LPE 16:0 (entries 1 to 227 of 682)

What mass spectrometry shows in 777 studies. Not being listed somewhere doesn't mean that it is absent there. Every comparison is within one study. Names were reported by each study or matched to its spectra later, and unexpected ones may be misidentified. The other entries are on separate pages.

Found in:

- blood plasma (Homo sapiens) [51 studies]
- blood serum (Mus musculus) [48 studies]
- feces (Mus musculus) [44 studies]
- blood serum (Homo sapiens) [43 studies]
- feces (Homo sapiens) [29 studies]
- liver (Mus musculus) [24 studies]
- blood plasma (Mus musculus) [15 studies]
- blood serum (Rattus norvegicus) [15 studies]
- heart (Mus musculus) [13 studies]
- cecal contents (Mus musculus) [12 studies]
- colon contents (Mus musculus) [11 studies]
- brain (Mus musculus) [9 studies]
- rumen fluid (Bos taurus) [6 studies]
- hippocampus (Mus musculus) [6 studies]
- saliva (Homo sapiens) [5 studies]
- colon (Mus musculus) [5 studies]
- cecal contents (Gallus gallus) [4 studies]
- breast milk (Homo sapiens) [4 studies]
- intestinal contents (Mus musculus) [4 studies]
- feces (Rattus norvegicus) [4 studies]
- cultured cells (Saccharomyces cerevisiae) [4 studies]
- blood serum (Sus scrofa) [4 studies]
- leaf (Arabidopsis thaliana) [3 studies]
- milk (Bos taurus) [3 studies]
- cultured cells (Candida albicans) [3 studies]
- HCT116 cells (Homo sapiens) [3 studies]
- cerebral cortex (Mus musculus) [3 studies]
- gastrocnemius muscle (Mus musculus) [3 studies]
- longissimus dorsi muscle (Ovis aries) [3 studies]
- blood plasma (Rattus norvegicus) [3 studies]
- cecal contents (Rattus norvegicus) [3 studies]
- liver (Rattus norvegicus) [3 studies]
- blood plasma (Sus scrofa) [3 studies]
- feces (Sus scrofa) [3 studies]
- blood plasma (Bos taurus) [2 studies]
- blood serum (Bos taurus) [2 studies]
- leaf (Camellia sinensis) [2 studies]
- blood serum (Capra hircus) [2 studies]
- CHO-S cells (Cricetulus griseus) [2 studies]
- head (Drosophila melanogaster) [2 studies]
- liver (Eleutheronema tetradactylum) [2 studies]
- hepatopancreas (Eriocheir sinensis) [2 studies]
- cultured cells (Escherichia coli) [2 studies]
- blood (Homo sapiens) [2 studies]
- liver (Homo sapiens) [2 studies]
- seminal plasma (Homo sapiens) [2 studies]
- A549 cells (Homo sapiens) [2 studies]
- platelets (Homo sapiens) [2 studies]
- cultured cells (Klebsiella pneumoniae) [2 studies]
- intestinal contents (Larimichthys crocea) [2 studies]
- root (Medicago sativa) [2 studies]
- bone marrow-derived dendritic cells (Mus musculus) [2 studies]
- lung (Mus musculus) [2 studies]
- striatum (Mus musculus) [2 studies]
- RAW264.7 cells (Mus musculus) [2 studies]
- skeletal muscle (Mus musculus) [2 studies]
- C2C12 cells (Mus musculus) [2 studies]
- kidney (Mus musculus) [2 studies]
- quadriceps muscle (Mus musculus) [2 studies]
- cultured cells (Mycolicibacterium smegmatis) [2 studies]
- leaf (Nicotiana tabacum) [2 studies]
- grain (Oryza sativa) [2 studies]
- blood serum (Ovis aries) [2 studies]
- leaf (Plantago lanceolata) [2 studies]
- cultured cells (Pseudomonas aeruginosa) [2 studies]
- esophagus (Rattus norvegicus) [2 studies]
- cultured cells (Salmonella enterica) [2 studies]
- leaf (Solanum lycopersicum) [2 studies]
- leaf (Solanum tuberosum) [2 studies]
- biceps femoris muscle (Sus scrofa) [2 studies]
- milk (Sus scrofa) [2 studies]
- leaf (Triticum aestivum) [2 studies]
- mycelium (Verticillium dahliae) [2 studies]
- cultured cells (Acidithiobacillus ferrooxidans) [1 study]
- coral fragment (Acropora digitifera) [1 study]
- intestinal contents (Acrossocheilus fasciatus) [1 study]
- salivary gland (Aedes aegypti) [1 study]
- cultured cells (Aeromonas veronii) [1 study]
- cultured cells (Alexandrium pacificum) [1 study]
- leaf (Amaranthus caudatus) [1 study]
- seed (Amaranthus caudatus) [1 study]
- leaf (Amaranthus cruentus) [1 study]
- seed (Amaranthus cruentus) [1 study]
- leaf (Amaranthus hypochondriacus) [1 study]
- seed (Amaranthus hypochondriacus) [1 study]
- skin (Anas platyrhynchos) [1 study]
- feces (Andrias davidianus) [1 study]
- larva (Anisakis simplex) [1 study]
- whole organism (Aphis gossypii) [1 study]
- brain (Apis mellifera) [1 study]
- abdomen (Apis mellifera) [1 study]
- liver (Aquarana catesbeiana) [1 study]
- root (Arabidopsis thaliana) [1 study]
- whole plant (Arabidopsis thaliana) [1 study]
- leaf (Arabidopsis thaliana with Pseudomonas syringae) [1 study]
- rosette (Arabidopsis thaliana) [1 study]
- leaf (Arrhenatherum elatius) [1 study]
- fine root (Arrhenatherum elatius) [1 study]
- polyp (Aurelia coerulea) [1 study]
- polyp (Aurelia coerulea with Bacillus paramycoides) [1 study]
- fruiting body (Auricularia heimuer) [1 study]
- leaf (Avena sativa) [1 study]
- grain (Avena sativa) [1 study]
- coelomic fluid (Azumapecten farreri) [1 study]
- cultured cells (Bacteroides fragilis) [1 study]
- taproot (Beta vulgaris) [1 study]
- wing (Bombyx mori) [1 study]
- midgut (Bombyx mori) [1 study]
- Malpighian tubules (Bombyx mori) [1 study]
- whole larva (Bombyx mori) [1 study]
- cultured cells (Bordetella pertussis) [1 study]
- rumen fluid (Bos grunniens) [1 study]
- milk (Bos grunniens) [1 study]
- jejunum (Bos grunniens) [1 study]
- jejunum (Bos grunniens with Escherichia coli) [1 study]
- jejunum (Bos grunniens with Escherichia coli with Pediococcus pentosaceus) [1 study]
- rectal contents (Bos taurus) [1 study]
- MDBK cells (Bos taurus) [1 study]
- feces (Bos taurus) [1 study]
- leaf (Bougainvillea spectabilis) [1 study]
- root (Brassica rapa) [1 study]
- leaf (Bromus erectus) [1 study]
- fine root (Bromus erectus) [1 study]
- milk (Bubalus bubalis) [1 study]
- whole organism (Caenorhabditis elegans) [1 study]
- young adult (Caenorhabditis elegans) [1 study]
- copepodite (Calanus helgolandicus with Calanus finmarchicus) [1 study]
- leaf (Camellia lanceoleosa) [1 study]
- root (Camellia lanceoleosa) [1 study]
- stem (Camellia lanceoleosa) [1 study]
- flower (Camellia lanceoleosa) [1 study]
- seed coat (Camellia lanceoleosa) [1 study]
- seed kernel (Camellia lanceoleosa) [1 study]
- tea infusion (Camellia sinensis) [1 study]
- seed (Camellia weiningensis) [1 study]
- milk (Camelus bactrianus) [1 study]
- cultured cells (Candida glabrata) [1 study]
- blood serum (Canis lupus familiaris) [1 study]
- blood plasma (Canis lupus familiaris) [1 study]
- inflorescence (Cannabis sativa) [1 study]
- semen (Capra hircus) [1 study]
- liver (Capra hircus) [1 study]
- rectal contents (Capra hircus) [1 study]
- rumen fluid (Capra hircus) [1 study]
- milk (Capra hircus) [1 study]
- ovary (Capra hircus) [1 study]
- uterus (Capra hircus) [1 study]
- pericarp (Capsicum annuum) [1 study]
- seed (Capsicum annuum) [1 study]
- placenta (Capsicum annuum) [1 study]
- calyx (Capsicum annuum) [1 study]
- fruit stalk (Capsicum annuum) [1 study]
- shoot apical meristem (Carica papaya) [1 study]
- feces (Cervus elaphus) [1 study]
- antler tip mesenchyme (Cervus nippon) [1 study]
- seed (Chenopodium album) [1 study]
- seed (Chenopodium formosanum) [1 study]
- seed (Chenopodium quinoa) [1 study]
- leaf (Chimonobambusa quadrangularis) [1 study]
- cultured cells (Chlorella sp.) [1 study]
- cultured cells (Chromochloris zofingiensis) [1 study]
- plant-based burger (Cicer arietinum with Beta vulgaris with Daucus carota with Allium cepa with Allium sativum with Avena sativa with Manihot esculenta) [1 study]
- fruit pith (Citrus reticulata) [1 study]
- pistil (Clematis) [1 study]
- seed (Coffea arabica) [1 study]
- sperm (Crassostrea gigas) [1 study]
- oocytes (Crassostrea gigas) [1 study]
- CHO-K1 GS cells (Cricetulus griseus) [1 study]
- CHO-K1 cells (Cricetulus griseus) [1 study]
- CHO DG44 cells (Cricetulus griseus) [1 study]
- CHO-DXB11 cells (Cricetulus griseus) [1 study]
- intestinal contents (Cyprinus carpio) [1 study]
- xylem (Dalbergia odorifera) [1 study]
- larva (Danio rerio) [1 study]
- intestine (Danio rerio) [1 study]
- kidney marrow (Danio rerio) [1 study]
- mycelium (Diaporthe nobilis with Bacillus velezensis) [1 study]
- tuber (Dioscorea polystachya) [1 study]
- bulbil (Dioscorea polystachya) [1 study]
- whole adult (Drosophila melanogaster) [1 study]
- carcass (Drosophila melanogaster) [1 study]
- whole body (Drosophila melanogaster) [1 study]
- brain (Eleutheronema tetradactylum) [1 study]
- intestine (Eleutheronema tetradactylum) [1 study]
- leaf (Epimedium brevicornu) [1 study]
- leaf (Epimedium brevicornu with Aspergillus cristatus) [1 study]
- epidermis (Epinephelus fuscoguttatus x Epinephelus lanceolatus) [1 study]
- milk (Equus asinus) [1 study]
- milk (Equus caballus) [1 study]
- honey (Eriobotrya japonica) [1 study]
- cultured cells (Euglena gracilis) [1 study]
- blood serum (Felis catus) [1 study]
- feces (Felis catus) [1 study]
- leaf (Festuca rubra) [1 study]
- fine root (Festuca rubra) [1 study]
- root (Fragaria x ananassa) [1 study]
- fruit (Fragaria x ananassa) [1 study]
- fruit (Fragaria × ananassa) [1 study]
- mycelium (Fusarium oxysporum) [1 study]
- leaf (Galium mollugo) [1 study]
- fine root (Galium mollugo) [1 study]
- lung (Gallus gallus) [1 study]
- lung (Gallus gallus with Avian orthoavulavirus 1) [1 study]
- blood plasma (Gallus gallus) [1 study]
- intestinal contents (Gallus gallus) [1 study]
- seminal plasma (Gallus gallus) [1 study]
- cecum (Gallus gallus) [1 study]
- jejunal contents (Gallus gallus) [1 study]
- blood serum (Gallus gallus) [1 study]
- liver (Gallus gallus) [1 study]
- subcutaneous adipose tissue (Gallus gallus domesticus) [1 study]
- tuber (Gastrodia elata with Heyndrickxia coagulans) [1 study]
- leaf (Geranium pratense) [1 study]
- fine root (Geranium pratense) [1 study]
- leaf (Ginkgo biloba) [1 study]
- mycelium (Glomerella cingulata) [1 study]
- root (Glycine max) [1 study]
- seed (Glycine max) [1 study]
- cultured cells (Hannaella zeae) [1 study]
- cultured cells (Helicobacter pylori) [1 study]
- nasal cavity (Homo sapiens) [1 study]
- HONE-1 cells (Homo sapiens) [1 study]
- HL-60 cells (Homo sapiens) [1 study]
- T47D cells (Homo sapiens) [1 study]
- myometrium (Homo sapiens) [1 study]
- colorectal tumor (Homo sapiens) [1 study]
- carotid atherosclerotic plaque (Homo sapiens) [1 study]